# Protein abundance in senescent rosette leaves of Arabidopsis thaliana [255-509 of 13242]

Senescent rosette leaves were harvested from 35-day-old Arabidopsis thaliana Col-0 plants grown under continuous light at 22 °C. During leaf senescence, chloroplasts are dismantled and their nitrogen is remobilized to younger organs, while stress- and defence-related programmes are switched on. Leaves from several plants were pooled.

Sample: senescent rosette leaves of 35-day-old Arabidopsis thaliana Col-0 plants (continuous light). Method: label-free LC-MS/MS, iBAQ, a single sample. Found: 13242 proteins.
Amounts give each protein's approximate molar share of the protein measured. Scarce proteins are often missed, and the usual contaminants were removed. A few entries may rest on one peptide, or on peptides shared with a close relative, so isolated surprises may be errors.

| Gene | Accession | Protein name | Share (%) |
| --- | --- | --- | --- |
| CAD5 | O49482 | Cinnamyl alcohol dehydrogenase 5 | 0.078 |
| H2B | O23629 | Histone H2B.6 | 0.078 |
| LHCA1 | Q01667 | Chlorophyll a-b binding protein 6, chloroplastic | 0.077 |
| OASA1 | P47998 | Cysteine synthase 1 | 0.077 |
| ASP2 | P46645 | Aspartate aminotransferase, cytoplasmic isozyme 1 | 0.077 |
| RPP0B | Q42112 | Large ribosomal subunit protein uL10y | 0.077 |
| At3g23600 | AT3G23600 | Dienelactone hydrolase domain-containing protein | 0.076 |
| FTSH1 | Q39102 | ATP-dependent zinc metalloprotease FTSH 1, chloroplastic | 0.076 |
| At1g15320 | AT1G15320 | Seed dormancy control protein | 0.076 |
| At3g63540 | P82658 | Thylakoid lumenal 19 kDa protein, chloroplastic | 0.075 |
| GLU1 | Q9ZNZ7 | Ferredoxin-dependent glutamate synthase 1, chloroplastic/mitochondrial | 0.075 |
| ILL4 | O04373 | IAA-amino acid hydrolase ILR1-like 4 | 0.075 |
| PAP26 | Q949Y3 | Bifunctional purple acid phosphatase 26 | 0.074 |
| At3g55800 | P46283 | Sedoheptulose-1,7-bisphosphatase, chloroplastic | 0.074 |
| CATHB3 | Q94K85 | Cathepsin B-like protease 3 | 0.073 |
| At5g55070 | Q9FLQ4 | Dihydrolipoyllysine-residue succinyltransferase component of 2-oxoglutarate dehydrogenase complex 1, mitochondrial | 0.073 |
| CPN60A1 | P21238 | Chaperonin 60 subunit alpha 1, chloroplastic | 0.073 |
| FQR1 | Q9LSQ5 | NAD(P)H dehydrogenase (quinone) FQR1 | 0.073 |
| RPS17B | Q9SJ36 | Small ribosomal subunit protein eS17y | 0.072 |
| LHCB4.1 | Q07473 | Chlorophyll a-b binding protein CP29.1, chloroplastic | 0.072 |
| ATPC | Q96250 | ATP synthase subunit gamma, mitochondrial | 0.072 |
| PAP1 | O81439 | Probable plastid-lipid-associated protein 1, chloroplastic | 0.072 |
| OMT1 | Q9FK25 | Flavone 3'-O-methyltransferase 1 | 0.072 |
| PAP6 | Q9LW57 | Plastid-lipid-associated protein 6, chloroplastic | 0.072 |
| ASP1 | P46643 | Aspartate aminotransferase, mitochondrial | 0.071 |
| POP2 | Q94CE5 | Gamma-aminobutyrate transaminase POP2, mitochondrial | 0.071 |
| RBG7 | Q03250 | Glycine-rich RNA-binding protein 7 | 0.071 |
| RPS24B | Q8LC83 | Small ribosomal subunit protein eS24y | 0.07 |
| CHI-B | P19171 | Basic endochitinase B | 0.07 |
| CFBP1 | P25851 | Fructose-1,6-bisphosphatase 1, chloroplastic | 0.07 |
| At1g14810 | AT1G14810 | Semialdehyde dehydrogenase family protein | 0.07 |
| NDK1 | P39207 | Nucleoside diphosphate kinase 1 | 0.069 |
| At3g20820 | AT3G20820 | Leucine-rich repeat-containing N-terminal plant-type domain-containing protein | 0.069 |
| RPL5A | Q8LBI1 | Large ribosomal subunit protein uL18z | 0.069 |
| LHCA4 | P27521 | Chlorophyll a-b binding protein 4, chloroplastic | 0.068 |
| AED3 | O04496 | Aspartyl protease AED3 | 0.068 |
| CDC48A | P54609 | Cell division control protein 48 homolog A | 0.068 |
| PGD2 | Q9FWA3 | 6-phosphogluconate dehydrogenase, decarboxylating 2 | 0.068 |
| AHA1 | P20649 | ATPase 1, plasma membrane-type | 0.068 |
| HTR2 | P59226 | Histone H3.1 | 0.067 |
| RPL34C | Q9LJW6 | Large ribosomal subunit protein eL34x | 0.067 |
| HCF136 | O82660 | Photosystem II stability/assembly factor HCF136, chloroplastic | 0.067 |
| CYCLASE3 | Q94LA9 | Cyclase-like protein 3 | 0.066 |
| ARP1 | P17094 | Large ribosomal subunit protein uL3z | 0.066 |
| RPP3B | Q9LVC9 | Large ribosomal subunit protein P3y | 0.066 |
| UBC10 | P35133 | Ubiquitin-conjugating enzyme E2 10 | 0.066 |
| At3g12390 | Q9LHG9 | Nascent polypeptide-associated complex subunit alpha-like protein 1 | 0.066 |
| ELF5A-2 | Q93VP3 | Eukaryotic translation initiation factor 5A-2 | 0.066 |
| RACK1A | O24456 | Small ribosomal subunit protein RACK1z | 0.066 |
| At3g55410 | AT3G55410 | 2-oxoglutarate dehydrogenase, E1 subunit-like protein | 0.065 |
| RD19C | Q9SUL1 | Probable cysteine protease RD19C | 0.065 |
| CPN60B1 | P21240 | Chaperonin 60 subunit beta 1, chloroplastic | 0.065 |
| RPL26A | P51414 | Large ribosomal subunit protein uL24z | 0.065 |
| At1g23130 | AT1G23130 | At1g23130/T26J12_10 | 0.064 |
| CBR2 | P83291 | NADH-cytochrome b5 reductase-like protein | 0.064 |
| At3g47520 | Q9SN86 | Malate dehydrogenase, chloroplastic | 0.064 |
| CBSX3 | Q9LEV3 | CBS domain-containing protein CBSX3, mitochondrial | 0.064 |
| GLY3 | Q9C8L4 | Persulfide dioxygenase ETHE1 homolog, mitochondrial | 0.063 |
| CSP41A | Q9LYA9 | Chloroplast stem-loop binding protein of 41 kDa a, chloroplastic | 0.063 |
| P23-1 | Q8L7U4 | Co-chaperone protein p23-1 | 0.063 |
| At3g24170 | P48641 | Glutathione reductase, cytosolic | 0.062 |
| SBT1.7 | O65351 | Subtilisin-like protease SBT1.7 | 0.062 |
| RPE | Q9SAU2 | Ribulose-5-phosphate-3-epimerase, chloroplastic | 0.062 |
| At4g23680 | AT4G23680 | Bet v I/Major latex protein domain-containing protein | 0.062 |
| RPL11B | P42794 | Large ribosomal subunit protein uL5y/uL5x/uL5w | 0.062 |
| GAD2 | Q42472 | Glutamate decarboxylase 2 | 0.062 |
| ATTI1 | Q42328 | Defensin-like protein 195 | 0.062 |
| HSP70-6 | Q9STW6 | Heat shock 70 kDa protein 6, chloroplastic | 0.061 |
| ACO4 | Q06588 | 1-aminocyclopropane-1-carboxylate oxidase 4 | 0.061 |
| PPL1 | P82538 | PsbP-like protein 1, chloroplastic | 0.061 |
| PSAE1 | Q9S831 | Photosystem I reaction center subunit IV A, chloroplastic | 0.061 |
| RPS30A | P49689 | Small ribosomal subunit protein eS30z/eS30y/eS30x | 0.061 |
| RPL27AB | Q9LR33 | Large ribosomal subunit protein uL15y | 0.061 |
| PGM2 | Q9M9K1 | Probable 2,3-bisphosphoglycerate-independent phosphoglycerate mutase 2 | 0.06 |
| AAE3 | Q9SMT7 | Oxalate--CoA ligase | 0.06 |
| FAMT | Q9FYC4 | Farnesoic acid carboxyl-O-methyltransferase | 0.06 |
| DEGP1 | O22609 | Protease Do-like 1, chloroplastic | 0.06 |
| ALAAT1 | F4I7I0 | Alanine aminotransferase 1, mitochondrial | 0.06 |
| CRT2 | Q38858 | Calreticulin-2 | 0.059 |
| RPL28A | O82204 | Large ribosomal subunit protein eL28z | 0.059 |
| At1g76160 | AT1G76160 | Pectinesterase, putative | 0.059 |
| SSL12 | P94111 | Protein STRICTOSIDINE SYNTHASE-LIKE 12 | 0.058 |
| PRF1 | Q42449 | Profilin-1 | 0.058 |
| GGP1 | Q9M0A7 | Gamma-glutamyl peptidase 1 | 0.058 |
| At5g20950 | AT5G20950 | Beta-D-glucan exohydrolase-like protein | 0.058 |
| TIC55 | Q9SK50 | Protein TIC 55, chloroplastic | 0.058 |
| CPN60 | P29197 | Chaperonin CPN60, mitochondrial | 0.057 |
| RPS3B | Q9M339 | Small ribosomal subunit protein uS3y | 0.057 |
| At2g37660 | O80934 | Uncharacterized protein At2g37660, chloroplastic | 0.057 |
| RD19A | P43296 | Cysteine protease RD19A | 0.057 |
| At4g30010 | AT4G30010 | AT4g30010/F6G3_40 | 0.057 |
| KTI4 | Q8RXD5 | Kunitz trypsin inhibitor 4 | 0.057 |
| At1g67360 | Q9FYF7 | REF/SRPP-like protein At1g67360 | 0.056 |
| CHC2 | Q0WLB5 | Clathrin heavy chain 2 | 0.056 |
| At2g21620 | AT2G21620 | (thale cress) hypothetical protein | 0.056 |
| LFNR2 | Q8W493 | Ferredoxin--NADP reductase, leaf isozyme 2, chloroplastic | 0.056 |
| SDH1-1 | O82663 | Succinate dehydrogenase [ubiquinone] flavoprotein subunit 1, mitochondrial | 0.056 |
| RPL18AB | P51418 | Large ribosomal subunit protein eL20y | 0.056 |
| CYCLASE1 | Q93V74 | Cyclase-like protein 1 | 0.056 |
| AT5G44020 | AT5G44020 |  | 0.056 |
| RPS28A | Q9SR73 | Small ribosomal subunit protein eS28z/eS28y | 0.055 |
| CSY4 | P20115 | Citrate synthase 4, mitochondrial | 0.055 |
| At4g21580 | AT4G21580 | Enoyl reductase (ER) domain-containing protein | 0.055 |
| At2g31390 | Q9SID0 | Probable fructokinase-1 | 0.055 |
| PER12 | Q96520 | Peroxidase 12 | 0.055 |
| PNSL5 | Q9ASS6 | Photosynthetic NDH subunit of lumenal location 5, chloroplastic | 0.055 |
| ATTLL1 | AT1G45201 |  | 0.055 |
| At1g32220 | Q9FVR6 | Uncharacterized protein At1g32220, chloroplastic | 0.055 |
| ALDH7B4 | Q9SYG7 | Aldehyde dehydrogenase family 7 member B4 | 0.054 |
| RPS5A | Q9ZUT9 | Small ribosomal subunit protein uS7z | 0.054 |
| RPL23A | P49690 | Large ribosomal subunit protein uL14x/uL14z/uL14y | 0.054 |
| HSP90-7 | Q9STX5 | Endoplasmin homolog | 0.054 |
| At4g23895 | AT4G23895 | AT4G23895 protein | 0.054 |
| PPA6 | Q9LXC9 | Soluble inorganic pyrophosphatase 6, chloroplastic | 0.054 |
| BGAL6 | Q9FFN4 | Beta-galactosidase 6 | 0.054 |
| RPS2C | P49688 | Small ribosomal subunit protein uS5x | 0.054 |
| At2g21530 | AT2G21530 | At2g21530 | 0.054 |
| RPS9B | Q9LXG1 | Small ribosomal subunit protein uS4z | 0.053 |
| CP31A | Q04836 | 31 kDa ribonucleoprotein, chloroplastic | 0.053 |
| At1g64710 | Q8VZ49 | Alcohol dehydrogenase-like 4 | 0.053 |
| petD | P56774 | Cytochrome b6-f complex subunit 4 | 0.053 |
| RPP2A | P51407 | Large ribosomal subunit protein P2z | 0.053 |
| At1g23190 | O49299 | Probable phosphoglucomutase, cytoplasmic 1 | 0.053 |
| CSD2 | O78310 | Superoxide dismutase [Cu-Zn] 2, chloroplastic | 0.053 |
| NTR2 | Q39242 | Thioredoxin reductase 2 | 0.053 |
| TPP2 | F4JVN6 | Tripeptidyl-peptidase 2 | 0.053 |
| ACO1 | Q42560 | Aconitate hydratase 1 | 0.053 |
| METK4 | Q9LUT2 | S-adenosylmethionine synthase 4 | 0.053 |
| UGT75C1 | Q0WW21 | UDP-glycosyltransferase 75C1 | 0.052 |
| At2g34810 | O64745 | Berberine bridge enzyme-like 16 | 0.052 |
| PAB1 | O23708 | Proteasome subunit alpha type-2-A | 0.052 |
| GBSS1 | Q9MAQ0 | Granule-bound starch synthase 1, chloroplastic/amyloplastic | 0.052 |
| RPS3AB | Q42262 | Small ribosomal subunit protein eS1y | 0.052 |
| PYD1 | Q9LVI9 | Dihydropyrimidine dehydrogenase (NADP(+)), chloroplastic | 0.052 |
| RPS11A | P16181 | Small ribosomal subunit protein uS17z | 0.052 |
| SIR | Q9LZ66 | Assimilatory sulfite reductase (ferredoxin), chloroplastic | 0.052 |
| ANN1 | Q9SYT0 | Annexin D1 | 0.052 |
| FOLD2 | Q9LHH7 | Bifunctional protein FolD 2 | 0.052 |
| PAP3 | O82291 | Probable plastid-lipid-associated protein 3, chloroplastic | 0.052 |
| VHA-C | Q9SDS7 | V-type proton ATPase subunit C | 0.052 |
| THI1 | Q38814 | Thiamine thiazole synthase, chloroplastic | 0.052 |
| SDH | Q9FJ95 | Sorbitol dehydrogenase | 0.051 |
| FBA6 | Q9SJQ9 | Fructose-bisphosphate aldolase 6, cytosolic | 0.051 |
| At1g21440 | AT1G21440 | At1g21440 | 0.051 |
| RPS15AA | P42798 | Small ribosomal subunit protein uS8z/uS8w | 0.051 |
| MP3 | Q9SK39 | Probable steroid-binding protein 3 | 0.051 |
| CCD1 | O65572 | Carotenoid 9,10(9',10')-cleavage dioxygenase 1 | 0.051 |
| AGAL1 | Q9FT97 | Alpha-galactosidase 1 | 0.051 |
| At3g26460 | AT3G26460 | Major latex protein-like | 0.051 |
| HACL | Q9LF46 | 2-hydroxyacyl-CoA lyase | 0.051 |
| DIR20 | Q9C891 | Dirigent protein 20 | 0.051 |
| PIP2-1 | P43286 | Aquaporin PIP2-1 | 0.051 |
| PMDH2 | Q9ZP05 | Malate dehydrogenase 2, peroxisomal | 0.05 |
| VHA-a3 | Q8W4S4 | V-type proton ATPase subunit a3 | 0.05 |
| CAD7 | Q02971 | Cinnamyl alcohol dehydrogenase 7 | 0.05 |
| BOU | Q93XM7 | Mitochondrial carnitine/acylcarnitine carrier-like protein | 0.05 |
| At1g52740 | Q9C944 | Probable histone H2A variant 3 | 0.05 |
| At2g03980 | Q9SIF5 | GDSL esterase/lipase At2g03980 | 0.05 |
| At4g32940 | Q39119 | Vacuolar-processing enzyme gamma-isozyme | 0.05 |
| VHA-G1 | O82628 | V-type proton ATPase subunit G1 | 0.05 |
| ASPG1 | Q9LS40 | Protein ASPARTIC PROTEASE IN GUARD CELL 1 | 0.05 |
| OASB | P47999 | Cysteine synthase, chloroplastic/chromoplastic | 0.05 |
| GSTU19 | Q9ZRW8 | Glutathione S-transferase U19 | 0.049 |
| GSH1 | P46309 | Glutamate--cysteine ligase, chloroplastic | 0.049 |
| petB | P56773 | Cytochrome b6 | 0.049 |
| AGAL3 | Q8VXZ7 | Alpha-galactosidase 3 | 0.049 |
| PER32 | Q9LHB9 | Peroxidase 32 | 0.048 |
| CYTB5-E | Q42342 | Cytochrome b5 isoform E | 0.048 |
| At1g75280 | P52577 | Isoflavone reductase homolog P3 | 0.048 |
| AIM1 | Q9ZPI6 | Peroxisomal fatty acid beta-oxidation multifunctional protein AIM1 | 0.048 |
| PPA2 | P21216 | Soluble inorganic pyrophosphatase 2 | 0.048 |
| CURT1A | O04616 | Protein CURVATURE THYLAKOID 1A, chloroplastic | 0.048 |
| SDH6 | Q941A6 | Succinate dehydrogenase subunit 6, mitochondrial | 0.048 |
| YchF1 | Q9SA73 | Obg-like ATPase 1 | 0.048 |
| At4g20830 | Q9SVG4 | Berberine bridge enzyme-like 19 | 0.048 |
| ATSEH | AT2G26740 |  | 0.047 |
| MPA1 | Q8H0S9 | Puromycin-sensitive aminopeptidase | 0.047 |
| LTP1 | Q42589 | Non-specific lipid-transfer protein 1 | 0.047 |
| At5g13450 | Q96251 | ATP synthase subunit O, mitochondrial | 0.047 |
| RPL10C | Q93W22 | Large ribosomal subunit protein uL16x | 0.047 |
| AT3G47800 | AT3G47800 |  | 0.047 |
| TPT | Q9ZSR7 | Triose phosphate/phosphate translocator TPT, chloroplastic | 0.047 |
| At3g28220 | AT3G28220 | AT3g28220/T19D11_3 | 0.047 |
| SDH2-1 | Q8LBZ7 | Succinate dehydrogenase [ubiquinone] iron-sulfur subunit 1, mitochondrial | 0.047 |
| At4g24830 | Q9SZX3 | Argininosuccinate synthase, chloroplastic | 0.047 |
| ABCG36 | Q9XIE2 | ABC transporter G family member 36 | 0.047 |
| GAMMACA2 | Q9C6B3 | Gamma carbonic anhydrase 2, mitochondrial | 0.047 |
| At2g21250 | AT2G21250 | NAD(P)-linked oxidoreductase superfamily protein | 0.047 |
| FBA1 | Q9SJU4 | Fructose-bisphosphate aldolase 1, chloroplastic | 0.046 |
| SFGH | Q8LAS8 | S-formylglutathione hydrolase | 0.046 |
| At1g67280 | Q8W593 | Probable lactoylglutathione lyase, chloroplastic | 0.045 |
| RPT6A | Q9C5U3 | 26S proteasome regulatory subunit 8 homolog A | 0.045 |
| HPR | Q9C9W5 | Glycerate dehydrogenase HPR, peroxisomal | 0.045 |
| YMF19 | P93303 | ATP synthase protein YMF19 | 0.045 |
| GPX6 | O48646 | Probable phospholipid hydroperoxide glutathione peroxidase 6, mitochondrial | 0.045 |
| MDAR5 | P92947 | Monodehydroascorbate reductase, chloroplastic/mitochondrial | 0.045 |
| NDPK3 | O49203 | Nucleoside diphosphate kinase III, chloroplastic/mitochondrial | 0.045 |
| PXG3 | O22788 | Probable peroxygenase 3 | 0.045 |
| FBA3 | Q9ZU52 | Fructose-bisphosphate aldolase 3, chloroplastic | 0.045 |
| LACS4 | Q9T0A0 | Long chain acyl-CoA synthetase 4 | 0.044 |
| PIP1-3 | Q08733 | Aquaporin PIP1-3 | 0.044 |
| At1g32060 | P25697 | Phosphoribulokinase, chloroplastic | 0.044 |
| RCCR | Q8LDU4 | Red chlorophyll catabolite reductase, chloroplastic | 0.044 |
| AT3G52500 | AT3G52500 |  | 0.044 |
| ALDH10A8 | Q9S795 | Aminoaldehyde dehydrogenase ALDH10A8, chloroplastic | 0.044 |
| GGT1 | Q8VYW6 | Glutathione hydrolase 1 | 0.044 |
| SCPL49 | P32826 | Serine carboxypeptidase-like 49 | 0.044 |
| GLX2-2 | O24496 | Hydroxyacylglutathione hydrolase cytoplasmic | 0.044 |
| UCR1-1 | Q94JS0 | Cytochrome b-c1 complex subunit Rieske-1, mitochondrial | 0.044 |
| At5g11200 | AT5G11200 | RNA helicase | 0.043 |
| HXK1 | Q42525 | Hexokinase-1 | 0.043 |
| PHB3 | O04331 | Prohibitin-3, mitochondrial | 0.043 |
| KAS1 | P52410 | 3-oxoacyl-[acyl-carrier-protein] synthase I, chloroplastic | 0.043 |
| LHCB2.2 | Q9S7J7 | Chlorophyll a-b binding protein 2.2, chloroplastic | 0.043 |
| SHM4 | O23254 | Serine hydroxymethyltransferase 4 | 0.043 |
| LLP | Q9LZF5 | Lectin-like protein | 0.043 |
| GSH2 | P46416 | Glutathione synthetase, chloroplastic | 0.043 |
| RPL21A | Q43291 | Large ribosomal subunit protein eL21z/eL21y | 0.043 |
| AAC2 | P40941 | ADP,ATP carrier protein 2, mitochondrial | 0.043 |
| NQR | Q9LK88 | NADPH:quinone oxidoreductase | 0.043 |
| XTH7 | Q8LER3 | Probable xyloglucan endotransglucosylase/hydrolase protein 7 | 0.043 |
| NTF2B | Q9C7F5 | Nuclear transport factor 2B | 0.043 |
| RPS14C | P42036 | Small ribosomal subunit protein uS11x | 0.043 |
| COX2 | P93285 | Cytochrome c oxidase subunit 2 | 0.043 |
| atpE | P09468 | ATP synthase epsilon chain, chloroplastic | 0.043 |
| PTAC16 | Q9STF2 | Protein PLASTID TRANSCRIPTIONALLY ACTIVE 16, chloroplastic | 0.042 |
| At3g52300 | Q9FT52 | ATP synthase subunit d, mitochondrial | 0.042 |
| BCB | Q07488 | Blue copper protein | 0.042 |
| STR4 | Q9M158 | Rhodanese-like domain-containing protein 4, chloroplastic | 0.042 |
| NSP5 | Q93XW5 | Thiohydroximate-O-sulfate sulfur/sulfate-lyase (nitrile-forming) NSP5 | 0.042 |
| At5g06290 | Q9C5R8 | 2-Cys peroxiredoxin BAS1-like, chloroplastic | 0.042 |
| CPX1 | Q9LR75 | Coproporphyrinogen-III oxidase 1, chloroplastic | 0.042 |
| RPL32A | P49211 | Large ribosomal subunit protein eL32z | 0.042 |
| GDH2 | Q38946 | Glutamate dehydrogenase 2 | 0.042 |
| RPL7AB | Q9LZH9 | Large ribosomal subunit protein eL8y | 0.042 |
| PSBT | Q39195 | Photosystem II 5 kDa protein, chloroplastic | 0.042 |
| At3g13930 | Q8RWN9 | Dihydrolipoyllysine-residue acetyltransferase component 2 of pyruvate dehydrogenase complex, mitochondrial | 0.042 |
| CCOAOMT1 | O49499 | Caffeoyl-CoA O-methyltransferase 1 | 0.042 |
| CPN10 | P34893 | 10 kDa chaperonin, mitochondrial | 0.041 |
| PAE7 | Q940J8 | Pectin acetylesterase 7 | 0.041 |
| UGP1 | P57751 | UTP--glucose-1-phosphate uridylyltransferase 1 | 0.041 |
| GLO2 | Q9LRS0 | Glycolate oxidase 2 | 0.041 |
| HPR2 | Q9CA90 | Glyoxylate/hydroxypyruvate reductase A HPR2 | 0.041 |
| IIL1 | Q94AR8 | 3-isopropylmalate dehydratase large subunit, chloroplastic | 0.041 |
| CYTB5-D | Q9ZWT2 | Cytochrome B5 isoform D | 0.041 |
| RPS27AB | P59232 | Ubiquitin-ribosomal protein eS31y fusion protein | 0.041 |
| At1g29660 | Q9C7N5 | GDSL esterase/lipase At1g29660 | 0.041 |
| At5g19140 | AT5G19140 | (thale cress) hypothetical protein | 0.041 |
| PDIL1-4 | Q9FF55 | Protein disulfide isomerase-like 1-4 | 0.041 |
| EBP1 | Q96327 | ERBB-3 BINDING PROTEIN 1 | 0.041 |
| GDPDL1 | Q7Y208 | Glycerophosphodiester phosphodiesterase GDPDL1 | 0.041 |
| HINT1 | Q8GUN2 | Adenylylsulfatase HINT1 | 0.04 |
| PGD3 | Q9FFR3 | 6-phosphogluconate dehydrogenase, decarboxylating 3, chloroplastic | 0.04 |
| XYL1 | Q9S7Y7 | Alpha-xylosidase 1 | 0.04 |
| PIP2-2 | P43287 | Aquaporin PIP2-2 | 0.04 |